dAMP

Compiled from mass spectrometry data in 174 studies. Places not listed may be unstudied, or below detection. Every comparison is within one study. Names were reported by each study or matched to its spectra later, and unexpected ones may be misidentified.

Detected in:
- feces (Mus musculus): 15 studies
- cecal contents (Mus musculus): 7 studies
- liver (Mus musculus): 7 studies
- cultured cells (Escherichia coli): 4 studies
- intestinal contents (Mus musculus): 4 studies
- colon contents (Mus musculus): 4 studies
- cultured cells (Staphylococcus aureus): 4 studies
- rumen fluid (Bos taurus): 3 studies
- intestinal contents (Cyprinus carpio): 2 studies
- liver (Eleutheronema tetradactylum): 2 studies
- cecal contents (Gallus gallus): 2 studies
- HEK293 cells (Homo sapiens): 2 studies
- intestinal contents (Larimichthys crocea): 2 studies
- cultured cells (Microcystis aeruginosa): 2 studies
- bone marrow-derived dendritic cells (Mus musculus): 2 studies
- heart (Mus musculus): 2 studies
- colon (Mus musculus): 2 studies
- cultured cells (Salmonella enterica): 2 studies
- cultured cells (Acidithiobacillus ferrooxidans): 1 study
- salivary gland (Aedes aegypti): 1 study
- cultured cells (Alexandrium pacificum): 1 study
- jejunal contents (Anas platyrhynchos): 1 study
- cell suspension culture (Arabidopsis thaliana): 1 study
- mycelium (Aspergillus fumigatus): 1 study
- polyp (Aurelia coerulea): 1 study
- polyp (Aurelia coerulea with Bacillus paramycoides): 1 study
- coelomic fluid (Azumapecten farreri): 1 study
- hemolymph (Bombus terrestris): 1 study
- whole organism (Bombyx mori): 1 study
- whole larva (Bombyx mori): 1 study
- rumen fluid (Bos grunniens): 1 study
- jejunum (Bos grunniens): 1 study
- jejunum (Bos grunniens with Escherichia coli): 1 study
- jejunum (Bos grunniens with Escherichia coli with Pediococcus pentosaceus): 1 study
- rectal contents (Bos taurus): 1 study
- cultured cells (Candida glabrata): 1 study
- rumen fluid (Capra hircus): 1 study
- cultured cells (Chlorella): 1 study
- cultured cells (Chlorella sp.): 1 study
- cultured cells (Chromochloris zofingiensis): 1 study
- cultured cells (Comamonas testosteroni): 1 study
- sperm (Crassostrea gigas): 1 study
- oocytes (Crassostrea gigas): 1 study
- root (Cucurbita pepo): 1 study
- larva (Danio rerio): 1 study
- head (Drosophila melanogaster): 1 study
- muscle (Drosophila melanogaster): 1 study
- intestine (Eleutheronema tetradactylum): 1 study
- biofilm (Enterococcus faecalis): 1 study
- hepatopancreas (Eriocheir sinensis): 1 study
- feces (Felis catus): 1 study
- trophozoites (Giardia duodenalis): 1 study
- trophozoites (Giardia duodenalis with Giardia lamblia virus): 1 study
- mycelium (Glomerella cingulata): 1 study
- root (Glycine max): 1 study
- HONE-1 cells (Homo sapiens): 1 study
- HL-60 cells (Homo sapiens): 1 study
- HepG2 cells (Homo sapiens): 1 study
- H1792 cells (Homo sapiens): 1 study
- HK-2 cells (Homo sapiens): 1 study
- U2OS cells (Homo sapiens): 1 study
- A549 cells (Homo sapiens): 1 study
- stomach (Homo sapiens): 1 study
- diabetic foot ulcer (Homo sapiens with Staphylococcus aureus): 1 study
- AGS cells (Homo sapiens): 1 study
- THLE-2 cells (Homo sapiens): 1 study
- pluripotent stem cells (Homo sapiens): 1 study
- definitive endoderm (Homo sapiens): 1 study
- gastric cancer cell lines (Homo sapiens): 1 study
- Ramos cells (Homo sapiens): 1 study
- feces (Homo sapiens): 1 study
- patient-derived xenograft tumor (Homo sapiens with Mus musculus): 1 study
- SCC13 cells (Homo sapiens): 1 study
- MCF-7 cells (Homo sapiens): 1 study
- MDA-MB-231 cells (Homo sapiens): 1 study
- glioblastoma xenograft (Homo sapiens with Mus musculus): 1 study
- ascending aorta (Homo sapiens): 1 study
- colorectum (Homo sapiens): 1 study
- Panc 10.05 cells (Homo sapiens): 1 study
- ISE6 cells (Ixodes scapularis): 1 study
- ISE6 cells (Ixodes scapularis with Anaplasma phagocytophilum): 1 study
- ISE6 cells (Ixodes scapularis with Borrelia burgdorferi): 1 study
- ISE6 cells (Ixodes scapularis with Rickettsia buchneri): 1 study
- mycelium (Kitasatospora aureofaciens): 1 study
- cultured cells (Klebsiella pneumoniae): 1 study
- bud (Lycium barbarum): 1 study
- duodenal contents (Mus musculus): 1 study
- jejunal contents (Mus musculus): 1 study
- ileal contents (Mus musculus): 1 study
- heart left ventricle (Mus musculus): 1 study
- jejunum (Mus musculus): 1 study
- MSIE cells (Mus musculus): 1 study
- gastrocnemius muscle (Mus musculus): 1 study
- intestine (Mus musculus): 1 study
- blood serum (Mus musculus): 1 study
- J2 macrophages (Mus musculus): 1 study
- J2 macrophages (Mus musculus with Cowpox virus): 1 study
- intestinal contents (Mus musculus with Escherichia coli): 1 study
- NIH-3T3 cells (Mus musculus): 1 study
- skeletal muscle (Mus musculus): 1 study
- bone marrow-derived macrophages (Mus musculus): 1 study
- embryonic stem cells (Mus musculus): 1 study
- quadriceps muscle (Mus musculus): 1 study
- embryonic fibroblasts (Mus musculus): 1 study
- peritoneal macrophages (Mus musculus): 1 study
- bone marrow stromal cells (Mus musculus): 1 study
- cultured cells (Mycobacterium tuberculosis): 1 study
- cultured cells (Nostoc sp.): 1 study
- longissimus dorsi muscle (Oryctolagus cuniculus): 1 study
- rumen fluid (Ovis aries): 1 study
- feces (Ovis aries): 1 study
- rumen contents (Ovis aries): 1 study
- longissimus dorsi muscle (Ovis aries): 1 study
- rhizome (Paris fargesii): 1 study
- rhizome (Paris forrestii): 1 study
- rhizome (Paris polyphylla): 1 study
- rhizome (Paris polyphylla var. yunnanensis): 1 study
- flower (Piper sarmentosum): 1 study
- fruit (Piper sarmentosum): 1 study
- fruiting body (Pleurotus geesteranus): 1 study
- cultured cells (Prochlorococcus marinus): 1 study
- cultured cells (Pseudomonas aeruginosa): 1 study
- cultured cells (Pseudomonas protegens): 1 study
- colon (Rattus norvegicus): 1 study
- cecal content (Rattus norvegicus): 1 study
- esophagus (Rattus norvegicus): 1 study
- feces (Rattus norvegicus): 1 study
- feces (Rhinolophus ferrumequinum): 1 study
- cultured cells (Roseovarius nubinhibens): 1 study
- cultured cells (Saccharomyces cerevisiae): 1 study
- gill (Scapharca subcrenata): 1 study
- intestine (Seriola dumerili): 1 study
- liver (Silurus meridionalis): 1 study
- cultured cells (Streptococcus pneumoniae): 1 study
- cultured cells (Streptomyces clavuligerus): 1 study
- cultured cells (Streptomyces coelicolor): 1 study
- cultured cells (Streptomyces virginiae): 1 study
- cultured cells (Sulfitobacter sp.): 1 study
- IPEC-J2 cells (Sus scrofa): 1 study
- IPEC-J2 cells (Sus scrofa with Porcine epidemic diarrhea virus): 1 study
- IPEC-J2 cells (Sus scrofa with Rotavirus A): 1 study
- IPEC-J2 cells (Sus scrofa with Rotavirus A with Porcine epidemic diarrhea virus): 1 study
- cultured cells (Synechococcus sp.): 1 study
- feces (Trachemys scripta elegans): 1 study
- hindgut (microbial community with Bombus terrestris): 1 study

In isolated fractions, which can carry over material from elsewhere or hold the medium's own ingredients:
- cultured cells, culture medium (Akkermansia muciniphila): 1 study
- cultured cells, extracellular vesicles (Alicyclobacillus acidoterrestris): 1 study
- cultured cells, culture medium (Aspergillus fumigatus): 1 study
- cultured cells, culture medium (Bacillus sp. HC-1): 1 study
- cultured cells, culture medium (Gordonia sp. HAEJ-1): 1 study
- cultured cells, culture medium (Lacticaseibacillus rhamnosus): 1 study
- cultured cells, culture medium (Leucobacter sp. HA-1 with Bacillus sp. HC-1): 1 study
- cultured cells, culture medium (Leucobacter sp. HA-1 with Gordonia sp. HAEJ-1): 1 study
- proximal colon, mucus (Mus musculus): 1 study
- mid colon, mucus (Mus musculus): 1 study

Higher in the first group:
- axenic amastigotes of Leishmania mexicana; HD871-1 (36 h) vs DMSO vehicle: 3.2× (n=4)
- cecal contents of mice; intestinal Muc2 knockout vs wild type, both with cerulein-induced acute pancreatitis: 2.7× (n=5)
- cecal content of 7-week-old female C57BL/6 mice; Charles River (hyperparasitemia-susceptible) vs Jackson (resistant) vendor mice: 15× (n=6)
- cecal content of 7-week-old female C57BL/6 mice; Envigo (hyperparasitemia-susceptible) vs Jackson (resistant) vendor mice: 9.5× (n=6)
- brain heart infusion broth culture medium of Fusobacterium mortiferum ATCC 25557; broth after Fusobacterium mortiferum growth vs uninoculated broth: 1.9× (n=4)
- conditioned MRS medium of Lacticaseibacillus rhamnosus M2b cultures; uric acid (6400 µmol/L, 48 h) vs MRS medium alone: 1.5× (n=6)
- Candida glabrata cells cultured in DMEM for 3 h; ASN2 deletion vs wild type: 22× (n=6)
- cells of the clinical Escherichia coli isolate MS14384; pooled human serum vs RPMI medium (2 h): 1.6× (n=6)
- cells of the clinical Escherichia coli isolate MS14387; pooled human serum vs RPMI medium (2 h): 2.2× (n=6)
- left ventricular myocardium of male C57BL/6J mice; myocardial ischemia-reperfusion (infarct border zone) vs sham: 3.1× (n=8)
- immortalized mouse J2 macrophages; cowpox virus infection (MOI 0.5, 24 h) vs uninfected: 1.5× (n=6)
- liver of young male C57BL/6J mice; 2-h nighttime restricted feeding vs ad libitum regular diet: 1.7× (n=5)

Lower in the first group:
- exosomes (extracellular vesicles) isolated from cultures of Alicyclobacillus acidoterrestris DSM 3922; acid stress at pH 2.5 vs control at pH 4.0: 1.7× (n=4)
- Candida glabrata cells cultured in DMEM for 3 h; 1 mM L-asparagine vs unsupplemented, both ASN2 deletion: 11× (n=6)
- mycelium of Streptomyces strain KH13 (Streptomyces virginiae) scraped from CPDA plates; confrontation culture with fungal pathogen vs KH13 grown alone: 2.4× (n=3)
- LB broth culture supernatant for Sphingomonas paucimobilis; Sphingomonas paucimobilis-conditioned vs uninoculated LB medium: 45× (n=3)
- cells of Klebsiella pneumoniae clinical isolate AJ218; pooled human serum (2 h) vs RPMI 1640 medium, strain AJ218: 2× (n=6)
- Streptococcus pneumoniae D39 cells grown in chemically defined medium; spxB mutant vs wild type: 3× (n=6)
- definitive endoderm cells differentiated from human pluripotent stem cells vs human pluripotent stem cells; definitive endoderm vs pluripotent stem cells, wild type: 1.5× (n=8)
- feces of female C57BL/6J mice; antibiotic treatment vs untreated: quantified only in control (n=8)
- human Hep-G2 hepatoblastoma cells; 3-bromopyruvate (2 h) vs water vehicle: 13× (n=4)
- human Hep-G2 hepatoblastoma cells; phenanthrene-9,10-dione (2 h) vs DMSO vehicle: 6.1× (n=4)
- human Hep-G2 hepatoblastoma cells; menadione (2 h) vs DMSO vehicle: 3.9× (n=4)
- liver of C57BL/6 mice; postnatal day 56 vs postnatal day 21, vehicle-treated: 2× (n=6)
- immortalized mouse small intestinal epithelial (MSIE) cells; 2 mM butyrate (2 days) vs untreated: 1.8× (n=4)
- Giardia duodenalis trophozoites; Giardiavirus-infected vs GLV-free WB trophozoites: 2.2× (n=3)

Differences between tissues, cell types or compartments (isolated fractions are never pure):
- Mus musculus; colonic vs duodenal contents, control mice: 3.5× lower (n=6)